Title: Metabolites detected in untreated human Jurkat leukemia cells by two-dimensional GC-MS

Jurkat cells are a human T-cell line derived from acute lymphoblastic leukemia and are widely used as a model of T-cell cancers. These cells were harvested before any treatment in a study of how menaquinone (vitamin K2) slows their growth and triggers apoptosis. Cells were collected by fast filtration, quenched in cold methanol, and their small molecules were profiled by comprehensive two-dimensional gas chromatography with time-of-flight mass spectrometry.

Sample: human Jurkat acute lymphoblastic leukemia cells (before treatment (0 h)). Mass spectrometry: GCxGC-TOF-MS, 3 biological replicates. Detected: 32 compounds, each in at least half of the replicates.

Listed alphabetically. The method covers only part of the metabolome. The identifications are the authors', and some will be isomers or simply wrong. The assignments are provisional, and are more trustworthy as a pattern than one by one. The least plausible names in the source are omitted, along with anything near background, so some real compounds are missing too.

Molecule	Detected in
2-Hydroxyglutaric acid	3/3
AMP	2/3
Asparagine	2/3
Aspartic acid	3/3
beta-Alanine	3/3
Citric acid	3/3
Fumaric acid	2/3
Glucose	3/3
Glutamic acid	3/3
Glyceric acid	3/3
Glycerol 3-phosphate	3/3
Glycine	2/3
Hypotaurine	3/3
Isoleucine	3/3
Lauric acid	3/3
Leucine	3/3
myo-Inositol	3/3
Myristic acid	3/3
Oleic acid	3/3
Ornithine	3/3
Phosphate	3/3
Phosphoethanolamine	3/3
Proline	3/3
Pyrophosphate	2/3
Ribose	3/3
Serine	3/3
Succinic acid	3/3
Threonine	3/3
Tryptophan	2/3
Tyrosine	3/3
UMP	2/3
Valine	3/3

The detected compounds are mostly core central-carbon and amino acid metabolites: free amino acids, the TCA cycle intermediates citrate, succinate and fumarate, and the sugars glucose and ribose. Phosphoethanolamine, a precursor in the CDP-ethanolamine route to phosphatidylethanolamine, is among them, along with glycerol 3-phosphate and the nucleotides AMP and UMP. The list is unranked, so it shows which compounds were found rather than their relative amounts. The three replicates are separate cultures of a single cell line, which derives from one patient, so they are not samples from different individuals.